TG 46:2

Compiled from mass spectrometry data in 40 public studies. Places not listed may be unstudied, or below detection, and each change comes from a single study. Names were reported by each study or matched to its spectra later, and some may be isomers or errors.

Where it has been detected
- blood plasma (Homo sapiens)	6 studies
- blood serum (Homo sapiens)	4 studies
- heart (Mus musculus)	2 studies
- liver (Mus musculus)	2 studies
- whole body (Anopheles coluzzii with Plasmodium falciparum)	1 study
- adult (Caenorhabditis elegans)	1 study
- cultured cells (Chaetoceros tenuissimus)	1 study
- seed (Chenopodium album)	1 study
- seed (Chenopodium formosanum)	1 study
- seed (Chenopodium quinoa)	1 study
- Huh7 cells (Homo sapiens)	1 study
- HEK293T cells (Homo sapiens)	1 study
- skeletal muscle (Homo sapiens)	1 study
- heart left ventricle (Homo sapiens)	1 study
- breast cancer cell lines (Homo sapiens)	1 study
- urine (Homo sapiens)	1 study
- breast milk (Homo sapiens)	1 study
- SH-SY5Y cells (Homo sapiens)	1 study
- THP-1 macrophages (Homo sapiens)	1 study
- esophageal squamous cell carcinoma cells (Homo sapiens)	1 study
- OVCAR-8 cells (Homo sapiens)	1 study
- monocyte-derived macrophages (Homo sapiens with Mycobacterium tuberculosis)	1 study
- gastrocnemius muscle (Mus musculus)	1 study
- C2C12 cells (Mus musculus)	1 study
- brown adipose tissue (Mus musculus)	1 study
- alveolar macrophages (Mus musculus)	1 study
- left ventricle (Papio anubis)	1 study
- cultured cells (Saccharomyces cerevisiae)	1 study
- berry (Vitis vinifera)	1 study
- ocean water column (microbial community)	1 study

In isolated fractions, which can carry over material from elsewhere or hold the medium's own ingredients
- adult, cuticle surface (Drosophila melanogaster)	1 study
- liver, microsomes (Gadus morhua)	1 study
- blood plasma, very-low-density lipoproteins (Homo sapiens)	1 study

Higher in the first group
- congenital lipodystrophy vs healthy controls, in fasting blood plasma from people: 2.6× (n=14)
- 4 h after high-carbohydrate breakfast vs fasted baseline, in blood plasma of healthy adult volunteers: 22× (n=10)
- 9 h into high-carbohydrate meal feeding vs fasted baseline, in blood plasma of healthy adult volunteers: 12× (n=9)

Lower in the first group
- chronic hepatitis B immune tolerant phase vs healthy, in human blood serum: 1.8× (n=18)
- chronic hepatitis B immune active phase vs healthy, in human blood serum: 1.9× (n=12)
- A769662 (8 h) vs DMSO, in SV40 large T-immortalized mouse embryonic fibroblasts: 2× (n=3)
- TOFA (8 h) vs DMSO, in SV40 large T-immortalized mouse embryonic fibroblasts: 6.3× (n=3)
- TOFA plus erastin vs erastin alone (8 h), in SV40 large T-immortalized mouse embryonic fibroblasts: 6.9× (n=3)